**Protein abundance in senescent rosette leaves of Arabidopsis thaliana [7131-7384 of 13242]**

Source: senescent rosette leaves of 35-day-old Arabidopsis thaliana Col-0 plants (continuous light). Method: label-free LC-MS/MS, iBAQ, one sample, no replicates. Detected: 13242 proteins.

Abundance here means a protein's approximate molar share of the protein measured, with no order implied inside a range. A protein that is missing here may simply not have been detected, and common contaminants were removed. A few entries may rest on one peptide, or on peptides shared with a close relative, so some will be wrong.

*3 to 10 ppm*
gene name	accession	protein
ABCF5	Q9LV93	ABC transporter F family member 5
ADF6	Q9ZSK2	Actin-depolymerizing factor 6
AFB3	Q9LPW7	Protein AUXIN SIGNALING F-BOX 3
AGL3	P29383	Agamous-like MADS-box protein AGL3
AHA4	Q9SU58	ATPase 4, plasma membrane-type
ALC	Q9FHA2	Transcription factor ALC
ALD1	Q9ZQI7	Aminotransferase ALD1, chloroplastic
ALG12	A8MR93	Dol-P-Man:Man(7)GlcNAc(2)-PP-Dol alpha-1,6-mannosyltransferase
AMT1-3	Q9SQH9	Ammonium transporter 1 member 3
ARAC3	Q38912	Rac-like GTP-binding protein ARAC3
ARI5	Q8L829	Probable E3 ubiquitin-protein ligase ARI5
ARID5	Q0WNR6	AT-rich interactive domain-containing protein 5
ARP5	Q940Z2	Actin-related protein 5
ASIL2	Q9LJG8	Trihelix transcription factor ASIL2
At1g05960	AT1G05960	ARM repeat superfamily protein
At1g06070	AT1G06070	BZIP domain-containing protein
At1g06200	AT1G06200	Peptidase S24/S26A/S26B/S26C family protein
At1g06960	Q8H1S6	U2 small nuclear ribonucleoprotein B'' 2
At1g11200	AT1G11200	Organic solute transporter ostalpha protein (DUF300)
At1g19960	AT1G19960	T20H2.25 protein
At1g22970	AT1G22970	Cyclin-D1-binding protein
At1g26170	AT1G26170	ARM repeat superfamily protein
At1g27030	AT1G27030	2-oxoadipate dioxygenase/decarboxylase
At1g27595	AT1G27595	Symplekin
At1g29220	AT1G29220	Transcriptional regulator family protein
At1g29980	AT1G29980	Uncharacterized protein T1P2.9
At1g30440	Q9S9Q9	BTB/POZ domain-containing protein At1g30440
At1g30680	B5X582	Twinkle homolog protein, chloroplastic/mitochondrial
At1g42440	AT1G42440	At1g42440/F7F22_7
AT1G42470	AT1G42470	
At1g53345	AT1G53345	DHHA1 domain protein
At1g57540	AT1G57540	(thale cress) hypothetical protein
At1g65900	AT1G65900	Plant/protein
At1g69523	AT1G69523	At1g69520/F10D13_17
At1g73460	AT1G73460	Uncharacterized protein At1g73460
At1g78450	AT1G78450	Uncharacterized protein At1g78450
At1g79020	AT1G79020	Enhancer of polycomb-like protein
At2g12400	AT2G12400	Uncharacterized protein At2g12400
At2g23090	O64818	Uncharacterized protein At2g23090
At2g24440	AT2G24440	(thale cress) hypothetical protein
At2g26920	AT2G26920	(thale cress) hypothetical protein
At2g27260	AT2G27260	(thale cress) hypothetical protein
At2g28450	Q8L7S3	Zinc finger CCCH domain-containing protein 24
At2g39170	AT2G39170	(thale cress) hypothetical protein
At2g44710	AT2G44710	RNA-binding (RRM/RBD/RNP motifs) family protein
At2g46230	AT2G46230	At2g46230/T3F17.12
At2g47370	AT2G47370	Calcium-dependent phosphotriesterase superfamily protein
At3g01380	AT3G01380	GPI ethanolamine phosphate transferase 1
At3g03590	AT3G03590	DM2 domain-containing protein
At3g04820	AT3G04820	Pseudouridine synthase family protein
At3g05100	AT3G05100	Methyltransferase type 12 domain-containing protein
At3g05850	AT3G05850	(thale cress) hypothetical protein
At3g09490	AT3G09490	Uncharacterized protein
At3g11320	Q5XF09	Probable sugar phosphate/phosphate translocator At3g11320
At3g11880	AT3G11880	AT3g11880/F26K24_17
At3g12080	AT3G12080	Uncharacterized protein At3g12080
At3g17160	AT3G17160	At3g17160
At3g18230	AT3G18230	Uncharacterized protein At3g18230
At3g21390	Q8RXZ9	Mitochondrial thiamine diphosphate carrier 1
At3g26100	AT3G26100	RCC1-like domain-containing protein
At3g26440	AT3G26440	AT3G26440 protein
At3g26770	AT3G26770	Alcohol dehydrogenase-like protein
At3g28040	Q9LRT1	Probably inactive leucine-rich repeat receptor-like protein kinase At3g28040
AT3G44850	AT3G44850	
At3g46450	AT3G46450	SEC14 cytosolic factor family protein / phosphoglyceride transfer family protein
At3g47300	Q9STZ2	SelT-like protein
At3g47850	AT3G47850	tRNA (Ile)-lysidine synthase
At3g49140	Q0WMN5	Uncharacterized protein At3g49140
At3g51100	AT3G51100	Altered inheritance of mitochondria protein
At3g51620	AT3G51620	Uncharacterized protein At3g51620
AT3G57220	AT3G57220	
AT3G60310	AT3G60310	
At3g61480	AT3G61480	Quinoprotein amine dehydrogenase, beta chain-like RIC1-like guanyl-nucleotide exchange factor
At4g00231	AT4G00231	MEE50
At4g01410	AT4G01410	At4g01410
At4g03120	Q56XE4	U1 small nuclear ribonucleoprotein C
At4g15540	F4JK59	WAT1-related protein At4g15540
At4g18490	P16128	Uncharacterized protein At4g18490
At4g24380	AT4G24380	Dihydrofolate reductase
At4g27390	AT4G27390	Uncharacterized protein AT4g27390
At4g28070	AT4G28070	AFG1-like ATPase family protein
At4g31460	AT4G31460	Large ribosomal subunit protein bL28m
At4g36680	Q9M065	Small ribosomal subunit protein mL103 (rPPR7)
At4g38090	AT4G38090	(thale cress) hypothetical protein
At4g39830	AT4G39830	L-ascorbate oxidase
At4g39955	AT4G39955	Alpha/beta-Hydrolases superfamily protein
At5g08440	AT5G08440	Transmembrane protein
At5g09270	AT5G09270	(thale cress) hypothetical protein
At5g10290	C0LGT1	Probable LRR receptor-like serine/threonine-protein kinase At5g10290
At5g10740	Q8LAY8	Probable protein phosphatase 2C 69
At5g16800	AT5G16800	N-alpha-acetyltransferase 60
At5g19100	AT5G19100	Eukaryotic aspartyl protease family protein
At5g22140	AT5G22140	FAD/NAD(P)-binding oxidoreductase family protein
At5g26110	AT5G26110	non-specific serine/threonine protein kinase
At5g26760	F4K1B1	Putative RNA polymerase II subunit B1 CTD phosphatase RPAP2 homolog
At5g27290	AT5G27290	Stress regulated protein
At5g27710	AT5G27710	Uncharacterized protein
At5g39490	Q9FLY7	Probable F-box protein At5g39490
At5g39880	AT5G39880	Transmembrane protein
At5g42370	AT5G42370	PhoD-like phosphatase metallophosphatase domain-containing protein
At5g42660	AT5G42660	TOD1/MUCI70 glycosyltransferase-like domain-containing protein
At5g44620	AT5G44620	AT5G44620 protein
At5g45510	Q8VZC7	Probable disease resistance protein At5g45510
AT5G50650	AT5G50650	
At5g55180	AT5G55180	glucan endo-1,3-beta-D-glucosidase
At5g58020	AT5G58020	(thale cress) hypothetical protein
At5g58730	Q93Z01	Inositol 3-kinase
At5g61540	Q56W64	Probable isoaspartyl peptidase/L-asparaginase 3
At5g63010	AT5G63010	Diphthine methyltransferase
ATC401	Q8S9D1	Pentatricopeptide repeat-containing protein At5g21222
ATEXO70E1	AT3G29400	
ATHB-7	P46897	Homeobox-leucine zipper protein ATHB-7
ATXR3	O23372	Histone-lysine N-methyltransferase ATXR3
AZF2	Q9SSW2	Zinc finger protein AZF2
BAC1	Q84UC7	Mitochondrial arginine transporter BAC1
BASS4	F4IZC4	Probable sodium/metabolite cotransporter BASS4, chloroplastic
BBD2	Q93VH2	Bifunctional nuclease 2
BRCC36B	AT3G06820	
BXL2	Q94KD8	Probable beta-D-xylosidase 2
CAF1-10	Q9LEU4	Probable CCR4-associated factor 1 homolog 10
CBSX6	Q8GZA4	CBS domain-containing protein CBSX6
CDKG1	Q9FGW5	Cyclin-dependent kinase G1
CESA3	Q941L0	Cellulose synthase A catalytic subunit 3 [UDP-forming]
CIPK8	Q9STV4	CBL-interacting serine/threonine-protein kinase 8
CITRX	Q9M7X9	Thioredoxin-like protein CITRX, chloroplastic
CLPB4	Q8VYJ7	Chaperone protein ClpB4, mitochondrial
CLPC2	Q9SXJ7	Chaperone protein ClpC2, chloroplastic
CLT2	A1L4X0	Protein CLT2, chloroplastic
COR15A	Q42512	Protein COLD-REGULATED 15A, chloroplastic
CPK7	Q38873	Calcium-dependent protein kinase 7
CRK4	Q9FIM9	CDPK-related kinase 4
CRY2	Q96524	Cryptochrome-2
CXIP4	Q84Y18	CAX-interacting protein 4
CYP63	Q9LY75	Peptidyl-prolyl cis-trans isomerase CYP63
CYP709B1	Q9ASR3	Cytochrome P450 709B1
CYP71B31	Q9SCN2	Cytochrome P450 71B31
CYP72A15	Q9LUC5	Cytochrome P450 72A15
CYP82C2	O49394	Xanthotoxin 5-hydroxylase CYP82C2
CYP82C4	Q9SZ46	Xanthotoxin 5-hydroxylase CYP82C4
CYS3	Q41906	Cysteine proteinase inhibitor 3
DAPB2	Q8LB01	4-hydroxy-tetrahydrodipicolinate reductase 2, chloroplastic
DCL	Q9C642	Protein DCL homolog, chloroplastic
DIR7	Q9LID5	Dirigent protein 7
ECA3	Q9SY55	Calcium-transporting ATPase 3, endoplasmic reticulum-type
ECI1	O04469	Enoyl-CoA delta isomerase 1, peroxisomal
EDS1B	Q9SU71	Protein EDS1B
EFR	C0LGT6	LRR receptor-like serine/threonine-protein kinase EFR
EMS1	Q9LYN8	Leucine-rich repeat receptor protein kinase EMS1
ERF043	Q9M080	Ethylene-responsive transcription factor ERF043
ERS1	Q38846	Ethylene response sensor 1
EXO70B2	Q9LMJ4	Exocyst complex component EXO70B2
EXPA9	Q9LZ99	Expansin-A9
FAD7	P46310	sn-2 acyl-lipid omega-3 desaturase (ferredoxin), chloroplastic
FEN1	O65251	Flap endonuclease 1
FIPS5	F4KDH9	FIP1[V]-like protein
FPA	Q8LPQ9	Flowering time control protein FPA
FPG1	O80358	Formamidopyrimidine-DNA glycosylase
GALT6	Q9LV16	Hydroxyproline O-galactosyltransferase GALT6
GAUT4	Q93ZX7	Probable galacturonosyltransferase 4
GEK1	Q9ZPQ3	D-aminoacyl-tRNA deacylase
GGPPS9	Q9LUE1	Geranylgeranyl pyrophosphate synthase 9, chloroplastic
GH3.6	Q9LSQ4	Indole-3-acetic acid-amido synthetase GH3.6
GID1A	Q9MAA7	Gibberellin receptor GID1A
GIF2	Q9MAL9	GRF1-interacting factor 2
GLIP1	Q9FLN0	GDSL esterase/lipase 1
GUX3	Q8W4A7	Putative UDP-glucuronate:xylan alpha-glucuronosyltransferase 3
GYRBC	Q9SS38	DNA gyrase subunit B, chloroplastic
HAKAI	Q9LFC0	E3 ubiquitin-protein ligase HAKAI homolog
HCS1	Q9SL92	Biotin--protein ligase 1, chloroplastic
HEXO2	Q9SYK0	Beta-hexosaminidase 2
HIPP14	Q9LTE1	Heavy metal-associated isoprenylated plant protein 14
HMGB6	Q9SUP7	High mobility group B protein 6
HSFB2B	Q9T0D3	Heat stress transcription factor B-2b
IP5P3	Q8H0Z6	Type IV inositol polyphosphate 5-phosphatase 3
IRX10	Q9FZJ1	Probable beta-1,4-xylosyltransferase IRX10
JMJ25	Q9SSE9	Lysine-specific demethylase JMJ25
KAPP	P46014	Protein phosphatase 2C 70
KIN14M	P46864	Kinesin-like protein KIN-14M
KIN14S	F4K4C5	Kinesin-like protein KIN-14S
LARP1A	Q940X9	La-related protein 1A
LECRK59	Q9SZD5	L-type lectin-domain containing receptor kinase V.9
LOX3	Q9LNR3	Lipoxygenase 3, chloroplastic
LSM1A	Q945P8	Sm-like protein LSM1A
LTPG11	Q9ZQI8	Non-specific lipid transfer protein GPI-anchored 11
MED9	Q8RWA2	Mediator of RNA polymerase II transcription subunit 9
MEKK1	Q39008	Mitogen-activated protein kinase kinase kinase 1
MPK15	Q9C9U4	Mitogen-activated protein kinase 15
MTB	Q94AI4	N6-adenosine-methyltransferase non-catalytic subunit MTB
NET1D	F4HZB5	Protein NETWORKED 1D
NPF6.2	Q9SZY4	Protein NRT1/ PTR FAMILY 6.2
NPF8.5	Q93Z20	Protein NRT1/ PTR FAMILY 8.5
NPGR2	Q66GN3	Protein NPGR2
OCT1	F4KDA5	Mitochondrial intermediate peptidase, mitochondrial
PBL3	O49840	Probable serine/threonine-protein kinase PBL3
PCMP-E16	Q9FLZ9	Pentatricopeptide repeat-containing protein At5g39350
PCMP-H66	Q9ZQE5	Pentatricopeptide repeat-containing protein At2g15690, mitochondrial
PDP1	F4K4D6	PWWP domain-containing protein 1
PEX19-1	Q9SRQ3	Peroxisome biogenesis protein 19-1
PHF1	Q8GYE0	SEC12-like protein 1
PIF4	Q8W2F3	Transcription factor PIF4
PIP5K7	Q9SUI2	Phosphatidylinositol 4-phosphate 5-kinase 7
PMIR1	F4K5K6	Protein PLASTID MOVEMENT IMPAIRED 1-RELATED 1
PNP2	Q9S7G6	Polyribonucleotide nucleotidyltransferase 2, mitochondrial
PPD7	F4J7A7	PsbP domain-containing protein 7, chloroplastic
PRA1A2	Q8GWC3	PRA1 family protein A2
PRMT3	Q0WVD6	Probable protein arginine N-methyltransferase 3
PROT1	P92961	Proline transporter 1
PRT1	Q8LBL5	E3 ubiquitin-protein ligase PRT1
PSI1	Q9XID5	Protein PSK SIMULATOR 1
PUB41	Q0WUF6	U-box domain-containing protein 41
PUP14	Q9FXH5	Purine permease 14
PUX9	Q4V3D3	Plant UBX domain-containing protein 9
QCR7-2	F4JWS8	Cytochrome b-c1 complex subunit 7-2, mitochondrial
RFC3	Q8VXX4	Replication factor C subunit 3
RH39	Q56X76	DEAD-box ATP-dependent RNA helicase 39
RIPK	Q9ZUF4	Serine/threonine-protein kinase RIPK
RPH1	Q9ZU82	Protein RESISTANCE TO PHYTOPHTHORA 1, chloroplastic
RRP5	F4J8K6	rRNA biogenesis protein RRP5
RZ1B	O22703	Glycine-rich RNA-binding protein RZ1B
SAC3A	F4IUY8	SAC3 family protein A
SCL13	Q9M0M5	Scarecrow-like protein 13
SCPL23	O82229	Putative serine carboxypeptidase-like 23
SHM5	Q9SVM4	Serine hydroxymethyltransferase 5
SIA2	Q8RY00	Sialyltransferase-like protein 2
SK2	Q8GY88	Shikimate kinase 2, chloroplastic
SNL3	O48686	Paired amphipathic helix protein Sin3-like 3
SOT11	Q8RV79	Cytosolic sulfotransferase 11
SOT15	Q8L5A7	Cytosolic sulfotransferase 15
SPA2	Q9T014	Protein SPA1-RELATED 2
STP5	Q93Y91	Sugar transport protein 5
SUVH9	Q9T0G7	Histone-lysine N-methyltransferase family member SUVH9
SWI3D	Q8VY05	SWI/SNF complex subunit SWI3D
TBL6	Q9LZQ1	Protein trichome birefringence-like 6
TCP21	Q9FTA2	Transcription factor TCP21
TDT	Q8LG88	Tonoplast dicarboxylate transporter
TFIIB2	Q9SS44	Transcription initiation factor IIB-2
TIFY3B	Q9C5K8	Protein TIFY 3B
TIFY7	Q8W4J8	Protein TIFY 7
TON1A	Q9FQ25	Protein TONNEAU 1a
TOPP5	P48485	Serine/threonine-protein phosphatase PP1 isozyme 5
TRZ3	Q8VYS2	tRNase Z TRZ3, mitochondrial
UBA1A	Q9SHZ6	UBP1-associated proteins 1A
UBA2B	O80678	UBP1-associated protein 2B
UBP26	Q9SCJ9	Ubiquitin carboxyl-terminal hydrolase 26
VIII-1	Q9LHE9	Myosin-1
VIR	F4J8G7	Protein virilizer homolog
VP22-1	Q5M759	Vacuolar protein sorting-associated protein 22 homolog 1
VPS24-1	Q9FFB3	Vacuolar protein sorting-associated protein 24 homolog 1
VPS60-1	Q9LPN5	Vacuolar protein sorting-associated protein 60.1
XCP1	O65493	Cysteine protease XCP1
XPB2	Q9FUG4	General transcription and DNA repair factor IIH helicase/translocase subunit XPB2
XXT5	Q9CA75	Probable xyloglucan 6-xylosyltransferase 5
ZIP4	O04089	Zinc transporter 4, chloroplastic
ZOP1	Q7XA66	Zinc finger protein ZOP1